== Arg-Glu ==

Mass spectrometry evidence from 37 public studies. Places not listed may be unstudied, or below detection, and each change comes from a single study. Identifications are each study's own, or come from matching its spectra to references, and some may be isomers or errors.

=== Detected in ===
feces (Mus musculus) [4 studies]
feces (Homo sapiens) [2 studies]
blood serum (Mus musculus) [2 studies]
liver (Mus musculus) [2 studies]
cultured cells (Aeromonas veronii) [1 study]
fruiting body (Auricularia heimuer) [1 study]
hindgut (Cyprinus carpio) [1 study]
hindgut (Cyprinus carpio with Aeromonas hydrophila) [1 study]
liver (Eleutheronema tetradactylum) [1 study]
hepatopancreas (Eriocheir sinensis) [1 study]
cecal contents (Gallus gallus) [1 study]
jejunal contents (Gallus gallus) [1 study]
liver (Gallus gallus) [1 study]
HCT116 cells (Homo sapiens) [1 study]
stomach (Homo sapiens) [1 study]
diabetic foot ulcer (Homo sapiens with Staphylococcus aureus) [1 study]
A549 cells (Homo sapiens) [1 study]
A549 cells (Homo sapiens with Alphainfluenzavirus influenzae) [1 study]
cultured cells (Komagataella phaffii) [1 study]
intestinal contents (Larimichthys crocea) [1 study]
heart left ventricle (Mus musculus) [1 study]
cecal contents (Mus musculus) [1 study]
hepatocellular carcinoma (Mus musculus) [1 study]
colon (Mus musculus) [1 study]
left ventricle (Mus musculus) [1 study]
blood plasma (Mus musculus) [1 study]
intestinal contents (Mus musculus) [1 study]
intestinal contents (Mus musculus with Escherichia coli) [1 study]
stomach (Mus musculus) [1 study]
blood plasma (Rattus norvegicus) [1 study]
cultured cells (Saccharomyces cerevisiae) [1 study]
blood serum (Sus scrofa) [1 study]

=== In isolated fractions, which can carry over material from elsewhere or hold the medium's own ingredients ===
cultured cells, culture medium (Enterococcus faecium) [1 study]
cultured cells, culture medium (Lacticaseibacillus rhamnosus) [1 study]
cultured cells, culture medium (Limosilactobacillus fermentum) [1 study]
cultured cells, culture medium (Rhizopus microsporus) [1 study]

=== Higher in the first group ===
Aeromonas veronii C4 cells | tmRNA (ssrA) deletion vs wild type | 2.5-fold (n=6)
Aeromonas veronii C4 cells | ssrA (tmRNA) deletion vs wild type | 2.9-fold (n=6)